# Metabolites in the medium of human ECT1/E6E7 cervical cells co-cultured with Acinetobacter lwoffii for 18 hours (LC-MS, negative mode)

HPV16 E6/E7-immortalized human ectocervical epithelial cells (ECT1/E6E7) were co-cultured with the vaginal and skin bacterium Acinetobacter lwoffii. The bacteria were added at 100 per epithelial cell, in DMEM with 10% fetal bovine serum and no antibiotics. After 18 hours the cell-free supernatant was analysed by untargeted reverse-phase liquid chromatography–mass spectrometry.

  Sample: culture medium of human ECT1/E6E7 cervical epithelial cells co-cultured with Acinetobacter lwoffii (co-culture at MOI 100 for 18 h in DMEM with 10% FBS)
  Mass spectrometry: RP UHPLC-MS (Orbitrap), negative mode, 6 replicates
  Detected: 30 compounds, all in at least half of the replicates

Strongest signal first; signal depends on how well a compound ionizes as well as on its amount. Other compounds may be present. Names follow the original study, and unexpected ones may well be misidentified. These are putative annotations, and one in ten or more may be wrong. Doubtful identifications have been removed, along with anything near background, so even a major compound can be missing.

  Pyroglutamic acid
  Isoleucine
  PC 16:0_18:1
  PC 18:1_18:1
  Aconitic acid
  Glyceric acid
  PC 16:0_16:0
  Glutamine
  Malic acid
  Nicotinic acid
  N-Acetylleucine
  Pantothenic acid
  LPG 16:0
  Pyridoxal
  Arachidonic acid
  Palmitoleic acid
  4-Hydroxybenzoic acid
  PC 18:1_18:2
  Myristic acid
  Linolenic acid
  2-Hydroxybutyric acid
  Xanthine
  EPA
  gamma-Glu-Cys
  N-Acetylphenylalanine
  Caprylic acid
  Kynurenine
  Capric acid
  Thymidine
  2-Oxoglutaric acid

Medium and serum components such as pyroglutamic acid, isoleucine, glutamine and phosphatidylcholines make up the top of the list. Aconitic acid and lysophosphatidylglycerol LPG 16:0 also rank high; both are prominent when the bacterium is present.